## Trimethyllysine

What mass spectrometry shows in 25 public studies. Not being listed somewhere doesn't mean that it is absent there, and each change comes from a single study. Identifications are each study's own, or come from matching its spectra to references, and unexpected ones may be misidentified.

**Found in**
* blood (Homo sapiens) — 7 studies
* blood plasma (Homo sapiens) — 4 studies
* cultured cells (Schizosaccharomyces pombe) — 4 studies
* red blood cells (Homo sapiens) — 3 studies
* feces (Mus musculus) — 2 studies
* jejunum (Bos grunniens) — 1 study
* jejunum (Bos grunniens with Escherichia coli) — 1 study
* jejunum (Bos grunniens with Escherichia coli with Pediococcus pentosaceus) — 1 study
* blood plasma (Capra hircus) — 1 study
* blood serum (Capra hircus) — 1 study
* urine (Homo sapiens) — 1 study
* saliva (Homo sapiens) — 1 study
* blood (Mus musculus) — 1 study
* dorsal skin (Mus musculus) — 1 study
* liver (Mus musculus) — 1 study
* C2C12 cells (Mus musculus) — 1 study
* blood serum (Mus musculus) — 1 study
* aortic valve (Oryctolagus cuniculus) — 1 study
* feces (Ovis aries) — 1 study
* blood serum (Ovis aries) — 1 study
* esophagus (Rattus norvegicus) — 1 study
* bloodstream form (Trypanosoma brucei) — 1 study

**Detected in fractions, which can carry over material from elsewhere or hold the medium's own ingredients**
* red blood cells, erythrocytes (Homo sapiens) — 1 study

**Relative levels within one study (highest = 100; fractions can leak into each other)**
* Homo sapiens: red blood cells 100, blood 67, blood plasma 15

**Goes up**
* Schizosaccharomyces pombe 972 h- cells grown in EMM2 minimal medium | 0.02% glucose (starvation) vs 2% glucose | 2.9-fold (n=3)
* Schizosaccharomyces pombe 972 h- cells grown in EMM2 minimal medium | 0.03% glucose vs 2% glucose | 3.1-fold (n=3)
* Schizosaccharomyces pombe 972 h- cells grown in EMM2 minimal medium | 0.04% glucose vs 2% glucose | 3.6-fold (n=3)
* Schizosaccharomyces pombe 972 h- cells grown in EMM2 minimal medium | 0.08% glucose vs 2% glucose | 1.6-fold (n=3)
* wild-type Schizosaccharomyces pombe 972 h- cells grown in EMM2 medium | 15 min nitrogen starvation vs before starvation | 1.8-fold (n=3)
* wild-type Schizosaccharomyces pombe 972 h- cells grown in EMM2 medium | 30 min nitrogen starvation vs before starvation | 1.8-fold (n=3)
* wild-type Schizosaccharomyces pombe 972 h- cells grown in EMM2 medium | 60 min nitrogen starvation vs before starvation | 2.3-fold (n=3)

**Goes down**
* Schizosaccharomyces pombe 972 h- cells grown in EMM2 minimal medium | 0% glucose (fasting) vs 2% glucose | 3.2-fold (n=3)

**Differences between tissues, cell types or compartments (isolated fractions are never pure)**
* Homo sapiens | plasma vs whole blood | 2.3-fold lower (n=4)
* Homo sapiens | red blood cells vs plasma, after 10 h fasting | 3.6-fold higher (n=4)
* Homo sapiens | red blood cells vs plasma | 4.6-fold higher (n=3)
* Homo sapiens | red blood cell fraction vs plasma | 4.1-fold higher (n=4)